Positive-mode metabolites in roots of untreated soybean (Glycine max) plants

Roots of untreated control soybean plants, grown in pots alongside plants given salt stress and/or exogenous quercetin, were freeze-dried, extracted in aqueous methanol and profiled by reverse-phase LC-MS in positive ion mode. This mode favours basic and nitrogen-containing compounds such as amino acids, nucleosides, cofactors and alkaloids.

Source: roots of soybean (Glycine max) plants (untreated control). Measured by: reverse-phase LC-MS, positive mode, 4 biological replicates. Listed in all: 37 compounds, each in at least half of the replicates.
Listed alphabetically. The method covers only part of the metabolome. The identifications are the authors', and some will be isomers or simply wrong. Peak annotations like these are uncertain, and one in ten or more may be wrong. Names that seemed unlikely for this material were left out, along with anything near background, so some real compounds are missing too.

2-Aminoadipic acid; 9-HOTrE; Abscisic acid; Allantoin; Arg-Ala; Arginine; Aspartic acid; CAR 2:0; Citrulline; dAMP; Deoxyadenosine; Deoxycytidine; FAD; Ferulic acid; Glutamic acid; Glycerophosphocholine; Histidine; Homoserine; Hypoxanthine; Liquiritigenin; Methionine sulfoxide.
MG 18:3; NAD+; Nicotinic acid; Ononin; Phosphocholine; Pseudouridine; Pyridoxal 5'-phosphate; Pyridoxine; S-Adenosylhomocysteine; Soyasaponin; Stachyose; Sucrose; Thr-Leu; Trigonelline; Val-Phe; Xanthosine.

Besides amino acids and nucleosides, the list holds compounds characteristic of legume roots. These include allantoin, a ureide used to transport fixed nitrogen in soybean, along with trigonelline, soyasaponin and the isoflavonoid ononin. The sugars sucrose and stachyose are also present.